# 2-Methyl-3-hydroxybutyric acid

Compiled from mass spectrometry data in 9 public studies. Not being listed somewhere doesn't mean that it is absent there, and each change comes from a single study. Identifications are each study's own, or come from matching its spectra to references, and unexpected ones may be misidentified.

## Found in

urine (Homo sapiens)  2 studies
blood plasma (Homo sapiens)  2 studies
blood serum (Capra hircus)  1 study
feces (Homo sapiens)  1 study
blood serum (Mus musculus)  1 study
blood plasma (Oryctolagus cuniculus)  1 study
blood plasma (Rattus norvegicus)  1 study

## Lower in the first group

blood plasma of 40-week-old rats; spontaneously hypertensive rats vs Wistar-Kyoto rats: 1.6-fold (n=6)